## His-Ser

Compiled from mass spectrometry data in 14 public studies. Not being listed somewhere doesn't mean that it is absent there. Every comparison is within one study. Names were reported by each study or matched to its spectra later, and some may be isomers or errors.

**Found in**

liver (Mus musculus): 3 studies
saliva (Homo sapiens): 2 studies
feces (Mus musculus): 2 studies
jejunal contents (Bos taurus): 1 study
visceral mass (Corbicula fluminea): 1 study
intestine (Ctenopharyngodon idella): 1 study
heart left ventricle (Mus musculus): 1 study
tumor-associated macrophages (Mus musculus): 1 study
stomach (Mus musculus): 1 study

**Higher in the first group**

liver of adult male wild toad-headed lizards (Phrynocephalus vlangalii); high altitude (4250 m) vs low altitude (2960 m) population: 3.2× (n=10)

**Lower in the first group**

left ventricular myocardium of male C57BL/6J mice; myocardial ischemia-reperfusion (infarct border zone) vs sham: 7.2× (n=8)